# 15(S)-HETE

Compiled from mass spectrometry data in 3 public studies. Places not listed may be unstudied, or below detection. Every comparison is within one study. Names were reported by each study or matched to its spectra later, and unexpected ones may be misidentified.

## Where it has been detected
  HD11 cells (Gallus gallus)  1 study
  blood plasma (Homo sapiens)  1 study
  EO771 cells (Mus musculus)  1 study

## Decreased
  chicken HD11 macrophage cells | L. reuteri LR21 treatment vs none, both with LPS | 3x (n=5)